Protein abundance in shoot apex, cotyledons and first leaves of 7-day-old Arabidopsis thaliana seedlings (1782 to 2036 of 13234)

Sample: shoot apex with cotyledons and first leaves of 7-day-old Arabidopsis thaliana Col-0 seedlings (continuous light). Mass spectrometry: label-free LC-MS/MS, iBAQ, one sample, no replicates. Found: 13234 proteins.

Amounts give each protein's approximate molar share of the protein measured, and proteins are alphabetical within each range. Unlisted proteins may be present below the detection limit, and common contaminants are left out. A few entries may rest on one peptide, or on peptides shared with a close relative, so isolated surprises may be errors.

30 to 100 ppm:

| Symbol | Name |
| --- | --- |
| 4CL1 | 4-coumarate--CoA ligase 1 |
| AARE | Acylamino-acid-releasing enzyme |
| ABCB28 | ABC transporter B family member 28 |
| ABCF3 | ABC transporter F family member 3 |
| ACLB-1 | ATP-citrate synthase beta chain protein 1 |
| ACX3 | Acyl-coenzyme A oxidase 3, peroxisomal |
| AHA3 | ATPase 3, plasma membrane-type |
| AHASS2 | Acetolactate synthase small subunit 2, chloroplastic |
| APP1 | Aminopeptidase P1 |
| APR3 | 5'-adenylylsulfate reductase 3, chloroplastic |
| APXS | L-ascorbate peroxidase S, chloroplastic/mitochondrial |
| ARP4 | Actin-related protein 4 |
| At1g02150 | Pentatricopeptide repeat-containing protein At1g02150 |
| AT1G03220 |  |
| At1g15270 | Uncharacterized protein At1g15270 |
| AT1G20220 |  |
| At1g21350 | At1g21350 |
| At1g22430 | Alcohol dehydrogenase-like 1 |
| At1g27090 | (thale cress) hypothetical protein |
| At1g31160 | HINT 2 |
| At1g33810 | Uncharacterized protein |
| At1g43190 | Polypyrimidine tract-binding protein homolog 3 |
| AT1G48860 |  |
| At1g50380 | Prolyl endopeptidase |
| At1g50450 | Saccharopine dehydrogenase NADP binding domain-containing protein |
| At1g52730 | Serine-threonine kinase receptor-associated protein |
| At1g54860 | (thale cress) hypothetical protein |
| At1g55160 | WAS/WASL-interacting family protein |
| At1g62640 | Beta-ketoacyl-[acyl-carrier-protein] synthase III, chloroplastic |
| At1g64710 | Alcohol dehydrogenase-like 4 |
| At1g65230 | Transmembrane protein, putative (DUF2358) |
| At1g65820 | Glutathione S-transferase 3, mitochondrial |
| At1g71840 | Transducin family protein / WD-40 repeat family protein |
| At1g71950 | Inhibitor I9 domain-containing protein |
| At1g72640 | At1g72640 |
| At1g76140 | Prolyl endopeptidase |
| At1g76810 | Translation initiation factor IF-2 like protein |
| At1g78915 | At1g78915 |
| At2g03510 | Expressed protein |
| At2g21390 | Coatomer subunit alpha-2 |
| At2g33845 | Expressed protein |
| At2g36145 | Expressed protein |
| At2g37500 | Arginine biosynthesis bifunctional protein ArgJ, chloroplastic |
| At2g43945 | Cysteine sulfinate desulfinase/cysteine desulfurase and related enzymes |
| At2g44210 | At2g44210/F4I1.2 |
| At2g45990 | Ribosomal RNA small subunit methyltransferase G |
| At3g11800 | (thale cress) hypothetical protein |
| At3g12050 | Uncharacterized protein At3g12050 |
| At3g12080 | Uncharacterized protein At3g12080 |
| At3g12260 | NADH dehydrogenase [ubiquinone] 1 alpha subcomplex subunit 6 |
| At3g15110 | At3g15110 |
| At3g16850 | Pectin lyase-like superfamily protein |
| AT3G48720 |  |
| At3g50390 | At3g50390 |
| At3g59980 | (thale cress) hypothetical protein |
| At3g61260 | Uncharacterized protein At3g61260 |
| At3g62360 | Uncharacterized protein At3g62360 |
| At4g09620 | Uncharacterized protein At4g09620 |
| At4g12830 | AT4g12830/T20K18_180 |
| AT4G16060 |  |
| AT4G20760 |  |
| At4g24090 | Uncharacterized protein AT4g24090 |
| At4g24350 | Phosphorylase superfamily protein |
| At4g24780 | Probable pectate lyase 18 |
| At4g24930 | Thylakoid lumenal 17.9 kDa protein, chloroplastic |
| At4g27700 | Rhodanese-like domain-containing protein 14, chloroplastic |
| At4g32590 | 2Fe-2S ferredoxin-type domain-containing protein |
| AT4G39040 |  |
| At4g39150 | AT4g39150/T22F8_50 |
| At5g04830 | (thale cress) hypothetical protein |
| At5g12950 | Proline-tRNA ligase (DUF1680) |
| At5g14590 | Isocitrate dehydrogenase [NADP], chloroplastic/mitochondrial |
| At5g17000 | 2-alkenal reductase [NAD(P)(+)] |
| At5g17530 | phosphoglucomutase (alpha-D-glucose-1,6-bisphosphate-dependent) |
| At5g22880 | Histone H2B.10 |
| At5g23890 | AT5G23890 protein |
| At5g23920 | DUF7733 domain-containing protein |
| AT5G36210 |  |
| At5g46420 | Uncharacterized protein At5g46420 |
| At5g54750 | Trafficking protein particle complex subunit |
| At5g65840 | Thioredoxin superfamily protein |
| BCAT4 | Methionine aminotransferase BCAT4 |
| BCCP2 | Biotin carboxyl carrier protein of acetyl-CoA carboxylase 2, chloroplastic |
| BOB1 | Protein BOBBER 1 |
| BXL1 | Beta-D-xylosidase 1 |
| BXL7 | Probable beta-D-xylosidase 7 |
| CAD5 | Cinnamyl alcohol dehydrogenase 5 |
| CCaP2 | Cytosolic calcium-binding protein 2 |
| CCR1 | Cinnamoyl-CoA reductase 1 |
| CER26 | Protein ECERIFERUM 26 |
| CHI1 | Chalcone--flavanone isomerase 1 |
| CLO | 110 kDa U5 small nuclear ribonucleoprotein component CLO |
| CLPP2 | ATP-dependent Clp protease proteolytic subunit 2, mitochondrial |
| CLPP3 | ATP-dependent Clp protease proteolytic subunit 3, chloroplastic |
| CRRSP38 | Cysteine-rich repeat secretory protein 38 |
| CYP71B7 | Cytochrome P450 71B7 |
| CYP83B1 | Cytochrome P450 83B1 |
| CYP97A3 | Protein LUTEIN DEFICIENT 5, chloroplastic |
| CYP97B3 | Cytochrome P450 97B3, chloroplastic |
| CYP97C1 | Carotene epsilon-monooxygenase, chloroplastic |
| CYS4 | Cysteine proteinase inhibitor 4 |
| CYSD1 | Bifunctional L-3-cyanoalanine synthase/cysteine synthase D1 |
| CYTB5-B | Cytochrome b5 isoform B |
| DBP | Remorin |
| DDI1 | Protein DNA-DAMAGE INDUCIBLE 1 |
| DEK3 | DEK domain-containing chromatin-associated protein 3 |
| DHAR2 | Glutathione S-transferase DHAR2 |
| DHDPS2 | 4-hydroxy-tetrahydrodipicolinate synthase 2, chloroplastic |
| DJA6 | Chaperone protein dnaJ A6, chloroplastic |
| DRP1C | Phragmoplastin DRP1C |
| DRP1E | Phragmoplastin DRP1E |
| DSK2B | Ubiquitin domain-containing protein DSK2b |
| DSP4 | Phosphoglucan phosphatase DSP4, chloroplastic |
| DWF5 | 7-dehydrocholesterol reductase |
| ECT2 | YTH domain-containing protein ECT2 |
| EIF(ISO)4E | Eukaryotic translation initiation factor isoform 4E |
| EIF4B3 | Eukaryotic translation initiation factor 4B3 |
| EMB2369 | Leucine--tRNA ligase, chloroplastic/mitochondrial |
| EMB2768 | Tyrosine--tRNA ligase, chloroplastic/mitochondrial |
| ENO3 | Cytosolic enolase 3 |
| ERDJ3B | DnaJ protein ERDJ3B |
| EXPA4 | Expansin-A4 |
| EXPA5 | Expansin-A5 |
| FAH | Fumarylacetoacetase |
| FC2 | Ferrochelatase-2, chloroplastic |
| FKBP18 | Peptidyl-prolyl cis-trans isomerase FKBP18, chloroplastic |
| FLAP1 | FLUCTUATING-LIGHT-ACCLIMATION protein 1, chloroplastic |
| FLU | Protein FLUORESCENT IN BLUE LIGHT, chloroplastic |
| FOLD4 | Bifunctional protein FolD 4, chloroplastic |
| FTSH8 | ATP-dependent zinc metalloprotease FTSH 8, chloroplastic |
| G6PD1 | Glucose-6-phosphate 1-dehydrogenase 1, chloroplastic |
| GASA1 | Gibberellin-regulated protein 1 |
| GDPDL1 | Glycerophosphodiester phosphodiesterase GDPDL1 |
| GET3A | ATPase GET3A |
| GGH2 | Gamma-glutamyl hydrolase 2 |
| GGR | Heterodimeric geranylgeranyl pyrophosphate synthase small subunit, chloroplastic |
| GLDH | L-galactono-1,4-lactone dehydrogenase, mitochondrial |
| GLPK | Glycerol kinase |
| GRF9 | 14-3-3-like protein GF14 mu |
| GRXC5 | Glutaredoxin-C5, chloroplastic |
| GRXS17 | Monothiol glutaredoxin-S17 |
| HCF164 | Thioredoxin-like protein HCF164, chloroplastic |
| HEMA1 | Glutamyl-tRNA reductase 1, chloroplastic |
| HEXO3 | Beta-hexosaminidase 3 |
| HON4 |  |
| HSP70-17 | Heat shock 70 kDa protein 17 |
| HST | Shikimate O-hydroxycinnamoyltransferase |
| IF3-4 | Translation initiation factor IF3-4, chloroplastic |
| KDSB | 3-deoxy-manno-octulosonate cytidylyltransferase, mitochondrial |
| KIN14A | Kinesin-like protein KIN-14A |
| KO | Ent-kaurene oxidase, chloroplastic |
| KPNB1 | Importin subunit beta-1 |
| LA1 | La protein 1 |
| LHCA6 | Photosystem I chlorophyll a/b-binding protein 6, chloroplastic |
| LKHA4 | Leucine aminopeptidase |
| LRX5 | Leucine-rich repeat extensin-like protein 5 |
| LSMT-L | [Fructose-bisphosphate aldolase]-lysine N-methyltransferase, chloroplastic |
| LTD | Protein LHCP TRANSLOCATION DEFECT |
| MMT1 | Methionine S-methyltransferase |
| MO1 | Monooxygenase 1 |
| MORF8 | Multiple organellar RNA editing factor 8, chloroplastic/mitochondrial |
| MPC3 | Mitochondrial pyruvate carrier 3 |
| MPK3 | Mitogen-activated protein kinase 3 |
| MRF3 | MA3 DOMAIN-CONTAINING TRANSLATION REGULATORY FACTOR 3 |
| MT-CYB | Cytochrome b |
| NOP5-1 | Probable nucleolar protein 5-1 |
| NTF2 | Nuclear transport factor 2 |
| NUDT3 | Nudix hydrolase 3 |
| OASC | Cysteine synthase, mitochondrial |
| OEP37 | Outer envelope pore protein 37, chloroplastic |
| OEP64 | Outer envelope protein 64, chloroplastic |
| OHP2 | Light-harvesting complex-like protein OHP2, chloroplastic |
| OMR1 | Threonine dehydratase biosynthetic, chloroplastic |
| OST1A | Dolichyl-diphosphooligosaccharide--protein glycosyltransferase subunit 1A |
| OST1B | Dolichyl-diphosphooligosaccharide--protein glycosyltransferase subunit 1B |
| OST3B | Probable dolichyl-diphosphooligosaccharide--protein glycosyltransferase subunit 3B |
| OVA1 | Methionine--tRNA ligase, chloroplastic/mitochondrial |
| OVA7 | Serine--tRNA ligase, chloroplastic/mitochondrial |
| PAL3 | Phenylalanine ammonia-lyase 3 |
| PAP2 | Probable plastid-lipid-associated protein 2, chloroplastic |
| PCK1 | Phosphoenolpyruvate carboxykinase (ATP) 1 |
| PCS1 | Glutathione gamma-glutamylcysteinyltransferase 1 |
| PDCB2 | PLASMODESMATA CALLOSE-BINDING PROTEIN 2 |
| PDIL5-2 | Protein disulfide-isomerase 5-2 |
| PER42 | Peroxidase 42 |
| PGL3 | 6-phosphogluconolactonase 3, chloroplastic |
| PGR5 | Protein PROTON GRADIENT REGULATION 5, chloroplastic |
| PHOT1 | Phototropin-1 |
| PHOT2 | Phototropin-2 |
| PLC2 | Phosphoinositide phospholipase C 2 |
| PLSP1 | Chloroplast processing peptidase |
| PNSL3 | Photosynthetic NDH subunit of lumenal location 3, chloroplastic |
| PPH1 | Protein phosphatase 2C 57 |
| PRP19A | Pre-mRNA-processing factor 19 homolog 1 |
| PRS5 | Ribose-phosphate pyrophosphokinase 5, chloroplastic |
| PSL4 | Glucosidase 2 subunit beta |
| PSL5 | Probable glucan 1,3-alpha-glucosidase |
| PTAC5 | Protein disulfide isomerase pTAC5, chloroplastic |
| PTAC6 | PLASTID TRANSCRIPTIONALLY ACTIVE protein 6, chloroplastic |
| PUR7 | Phosphoribosylaminoimidazole-succinocarboxamide synthase, chloroplastic |
| PURA1 | Transcription factor Pur-alpha 1 |
| PXM16 | Insulin-degrading enzyme-like 1, peroxisomal |
| PYD1 | Dihydropyrimidine dehydrogenase (NADP(+)), chloroplastic |
| QCR7-1 | Cytochrome b-c1 complex subunit 7-1, mitochondrial |
| RABF1 | Ras-related protein RABF1 |
| RABG3A | Ras-related protein RABG3a |
| RAE1 | Protein RAE1 |
| RANBP1C | Ran-binding protein 1 homolog c |
| RBG3 | Glycine-rich RNA-binding protein 3, mitochondrial |
| RD19A | Cysteine protease RD19A |
| RE | Protein RETICULATA, chloroplastic |
| RGP4 | Probable UDP-arabinopyranose mutase 4 |
| RGP5 | Probable UDP-arabinopyranose mutase 5 |
| RH50 | DEAD-box ATP-dependent RNA helicase 50 |
| RHD3 | Protein ROOT HAIR DEFECTIVE 3 |
| RIC7 |  |
| RIN1 | RuvB-like protein 1 |
| RNU1 | U1 small nuclear ribonucleoprotein 70 kDa |
| RPL24A | Large ribosomal subunit protein eL24z |
| rpoC2 | DNA-directed RNA polymerase subunit beta'' |
| RPS21B | Small ribosomal subunit protein eS21z |
| RPS3C | Small ribosomal subunit protein uS3x |
| RS41 | Serine/arginine-rich splicing factor RS41 |
| RTNLB2 | Reticulon-like protein B2 |
| RTNLB3 | Reticulon-like protein B3 |
| RZ1A | Glycine-rich RNA-binding protein RZ1A |
| SBE2.1 | 1,4-alpha-glucan-branching enzyme 2-1, chloroplastic/amyloplastic |
| SBT1.3 | Subtilisin-like protease SBT1.3 |
| SCPL25 | Serine carboxypeptidase-like 25 |
| SCPL8 | Serine carboxypeptidase-like 8 |
| SEC24A | Protein transport protein SEC24 A |
| SEC31B | Protein transport protein SEC31 homolog B |
| SHM2 | Serine hydroxymethyltransferase 2, mitochondrial |
| SSL9 | Protein STRICTOSIDINE SYNTHASE-LIKE 9 |
| STN8 | Serine/threonine-protein kinase STN8, chloroplastic |
| STR2 | Thiosulfate/3-mercaptopyruvate sulfurtransferase 2 |
| SYCO | Cysteine--tRNA ligase, chloroplastic/mitochondrial |
| SYNO | Asparagine--tRNA ligase, chloroplastic/mitochondrial |
| TMN1 | Transmembrane 9 superfamily member 1 |
| TOC34 | Translocase of chloroplast 34, chloroplastic |
| TPL | Protein TOPLESS |
| TPR4 |  |
| TRM112A | Multifunctional methyltransferase subunit TRM112 homolog A |
| TSB1 | Tryptophan synthase beta chain 1, chloroplastic |
| TSBtype2 |  |
| UBC14 | Ubiquitin-conjugating enzyme E2 14 |
| UCH3 | Ubiquitin carboxyl-terminal hydrolase 3 |
| UGE1 | Bifunctional UDP-glucose 4-epimerase and UDP-xylose 4-epimerase 1 |
| UGT78D2 | Flavonol 3-O-glucosyltransferase |
| UROS | Uroporphyrinogen-III synthase, chloroplastic |
| VAMP711 | Vesicle-associated membrane protein 711 |
| VIPP1 | Membrane-associated protein VIPP1, chloroplastic |
| VLN2 | Villin-2 |
| VSR4 | Vacuolar-sorting receptor 4 |
| WPP2 | WPP domain-containing protein 2 |